# Developing rice grains of indica cv. Qingfengai at 14 versus 7 days after flowering: metabolites by negative-mode LC-MS

Grains of the indica rice cultivar Qingfengai were harvested from a paddy field at 7 and 14 days after flowering. They were freeze-dried, extracted with methanol and analysed by untargeted LC-MS in negative ion mode. The interval spans the move from early endosperm formation into active starch and protein filling. Values are per unit of dry grain, so accumulating reserves dilute the soluble compounds.

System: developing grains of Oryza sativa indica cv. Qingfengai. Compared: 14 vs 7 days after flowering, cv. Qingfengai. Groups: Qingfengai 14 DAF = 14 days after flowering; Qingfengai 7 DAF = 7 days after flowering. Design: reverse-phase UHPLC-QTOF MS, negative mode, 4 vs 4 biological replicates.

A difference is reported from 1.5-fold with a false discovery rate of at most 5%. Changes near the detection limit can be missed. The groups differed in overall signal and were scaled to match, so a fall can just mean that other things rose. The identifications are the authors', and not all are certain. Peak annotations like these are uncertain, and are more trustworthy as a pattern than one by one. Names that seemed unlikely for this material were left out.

Of 61 compounds tested, 7 were higher and 14 lower in “Qingfengai 14 DAF” than in “Qingfengai 7 DAF”.

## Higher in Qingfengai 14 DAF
{"compound": "Swertisin", "factor": "38x", "replicates agreeing": "4/4"}
{"compound": "Chrysoeriol C-glucoside", "factor": "13x", "replicates agreeing": "4/4"}
{"compound": "Apigenin 6,8-di-C-arabinoside", "factor": "5.6x", "replicates agreeing": "4/4"}
{"compound": "Apigenin C-pentosyl-O-feruloylhexoside", "factor": "4.8x", "replicates agreeing": "4/4"}
{"compound": "Tricin 7-neohesperidoside", "factor": "3.4x", "replicates agreeing": "4/4"}
{"compound": "Tricin 7-O-(6''-sinapoyl)glucoside", "factor": "3x", "replicates agreeing": "4/4"}
{"compound": "Chrysoeriol 6-C-arabinoside-8-C-arabinoside", "factor": "2x", "replicates agreeing": "4/4"}

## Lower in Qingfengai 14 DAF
{"metabolite": "Salicylic acid 2-O-glucoside", "factor": "7.3x", "replicates agreeing": "4/4"}
{"metabolite": "Tyrosine", "factor": "6.6x", "replicates agreeing": "4/4"}
{"metabolite": "Aspartic acid", "factor": "4.2x", "replicates agreeing": "4/4"}
{"metabolite": "Glycerol 2-phosphate", "factor": "3.8x", "replicates agreeing": "4/4"}
{"metabolite": "Succinic acid", "factor": "3.7x", "replicates agreeing": "4/4"}
{"metabolite": "Malic acid", "factor": "3.5x", "replicates agreeing": "4/4"}
{"metabolite": "Protocatechuic acid O-hexoside", "factor": "3.4x", "replicates agreeing": "4/4"}
{"metabolite": "9-HOTrE", "factor": "3.3x", "replicates agreeing": "4/4"}
{"metabolite": "Uridine", "factor": "3.1x", "replicates agreeing": "4/4"}
{"metabolite": "Phenylalanine", "factor": "3x", "replicates agreeing": "4/4"}
{"metabolite": "Quinic acid", "factor": "3x", "replicates agreeing": "4/4"}
{"metabolite": "Tricin 4'-O-(threo-beta-guaiacylglyceryl) ether", "factor": "2.5x", "replicates agreeing": "4/4"}
{"metabolite": "1-O-Sinapoyl-beta-D-glucose", "factor": "2.4x", "replicates agreeing": "4/4"}
{"metabolite": "N-Acetylglutamic acid", "factor": "1.5x", "replicates agreeing": "4/4"}

Flavone C-glycosides are higher at 14 days, among them swertisin, chrysoeriol C-glucoside and apigenin 6,8-di-C-arabinoside, as are several tricin glycosides. Amino acids (tyrosine, aspartate, phenylalanine), succinate, malate, uridine and quinate are lower. Flavone glycosides that are positional isomers are hard to tell apart by accurate mass and fragmentation, so individual sugar-attachment assignments are tentative.